== Negative-mode phospholipids in ApoD2 knockout versus wild-type silkworm (Bombyx mori) pupal wings ==

Wings from silkworm pupae at the P3 stage that lack ApoD2 were compared with wings from wild-type pupae. ApoD2 is a Lepidoptera-specific paralog of apolipoprotein D, a lipocalin that binds and carries hydrophobic ligands, and it is highly expressed in wings. Lipids were profiled by reverse-phase LC-MS in negative ion mode, which covers mainly PE, PI, PS and their lyso forms.

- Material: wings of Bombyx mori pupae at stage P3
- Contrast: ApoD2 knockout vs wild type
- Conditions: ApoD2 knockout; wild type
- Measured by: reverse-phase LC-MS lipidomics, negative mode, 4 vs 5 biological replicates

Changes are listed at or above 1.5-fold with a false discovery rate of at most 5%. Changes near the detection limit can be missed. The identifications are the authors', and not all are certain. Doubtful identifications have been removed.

Of 25 compounds compared, 1 was higher and none lower in “ApoD2 knockout” than in “wild type”.

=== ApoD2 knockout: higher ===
- PE 16:0_18:1; 1.7-fold, q=0.0009

The one change that passes the test in this phospholipid panel is a rise in PE 16:0_18:1 with loss of ApoD2.